beta-Carotene

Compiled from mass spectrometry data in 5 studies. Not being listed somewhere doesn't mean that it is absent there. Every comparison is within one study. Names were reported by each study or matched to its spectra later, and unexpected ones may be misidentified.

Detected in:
berry (Vitis vinifera)	2 studies
feces (Homo sapiens)	1 study
cultured cells (Prochlorococcus marinus)	1 study
ovary (Solanum lycopersicum)	1 study

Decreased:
water deficit vs irrigated control, at 68 days after anthesis, in berries of field-grown Vitis vinifera cv. Tocai Friulano grapevines: 1.8× (n=4)
harvest (E-L 38) vs early green berry (E-L 31), well-watered, in whole berries of field-grown Vitis vinifera cv. Merlot: 1.6× (n=8)